**PE O-18:1_22:6**

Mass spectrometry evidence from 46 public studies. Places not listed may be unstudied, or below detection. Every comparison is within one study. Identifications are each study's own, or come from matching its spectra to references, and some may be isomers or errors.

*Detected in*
  blood serum (Homo sapiens) | 5 studies
  heart (Mus musculus) | 4 studies
  blood plasma (Homo sapiens) | 2 studies
  HCT116 cells (Homo sapiens) | 2 studies
  brain (Mus musculus) | 2 studies
  colon (Mus musculus) | 2 studies
  blood serum (Mus musculus) | 2 studies
  oocytes (Crassostrea gigas) | 1 study
  intestinal contents (Cyprinus carpio) | 1 study
  kidney marrow (Danio rerio) | 1 study
  colorectal tumor (Homo sapiens) | 1 study
  breast cancer xenograft (Homo sapiens with Mus musculus) | 1 study
  breast cancer xenograft (Homo sapiens with Mus musculus with Gallus gallus) | 1 study
  786-O xenograft tumor (Homo sapiens with Mus musculus) | 1 study
  cortical organoids (Homo sapiens) | 1 study
  OVCAR-8 cells (Homo sapiens) | 1 study
  786-O cells (Homo sapiens) | 1 study
  corpus callosum (Homo sapiens) | 1 study
  PANC-1 cells (Homo sapiens) | 1 study
  SW1990 cells (Homo sapiens) | 1 study
  cecal contents (Mus musculus) | 1 study
  striatum (Mus musculus) | 1 study
  cancer-associated adipocytes (Mus musculus) | 1 study
  skin wound (Mus musculus) | 1 study
  skin (Mus musculus) | 1 study
  inguinal white adipose tissue (Mus musculus) | 1 study
  liver (Mus musculus) | 1 study
  hepatocytes (Mus musculus) | 1 study
  subcutaneous adipose tissue (Mus musculus) | 1 study
  kidney (Mus musculus) | 1 study
  eye (Mus musculus) | 1 study
  testis (Mus musculus) | 1 study
  bone marrow-derived megakaryocytes (Mus musculus) | 1 study
  megakaryocytes (Mus musculus) | 1 study
  cerebral cortex (Mus musculus) | 1 study
  skeletal muscle satellite cells (Ovis aries) | 1 study
  colon (Rattus norvegicus) | 1 study
  liver (Sus scrofa) | 1 study

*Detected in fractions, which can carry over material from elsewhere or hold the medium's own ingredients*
  brain, synaptic junctions (Mus musculus) | 1 study
  brain, crude synaptosomal fraction (Rattus norvegicus) | 1 study
  brain, synaptosomes (Rattus norvegicus) | 1 study
  brain, synaptic junctions (Rattus norvegicus) | 1 study

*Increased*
  day 3 vs day 1 of megakaryocyte differentiation [megakaryocytes differentiated in culture with thrombopoietin from bone marrow cells of C57BL/6J mice]: 2.3× (n=3)
  day 7 vs day 1 of megakaryocyte differentiation [megakaryocytes differentiated in culture with thrombopoietin from bone marrow cells of C57BL/6J mice]: 2.2× (n=3)
  day 7 thrombopoietin culture vs freshly isolated day 0 [megakaryocytes from bone marrow of C57BL/6J mice]: 2× (n=3)

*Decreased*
  ECI2 overexpression vs negative control vector [human HCT116 colorectal cancer cells]: 1.9× (n=3)
  ischemia-reperfusion injury (45 days) vs uninjured, aged mice [kidneys of male C57BL/6J mice]: 1.9× (n=3)
  FSG67 vs DMSO vehicle, both 7 days with thrombopoietin [megakaryocytes from bone marrow of C57BL/6J mice]: 2.8× (n=3)
  Triacsin C vs DMSO vehicle, both 7 days with thrombopoietin [megakaryocytes from bone marrow of C57BL/6J mice]: 3.5× (n=3)
  Acaca deficiency vs control, day 8 after LCMV infection [donor T follicular helper cells sorted from spleens of mouse recipients 8 days after LCMV infection]: 2× (n=4)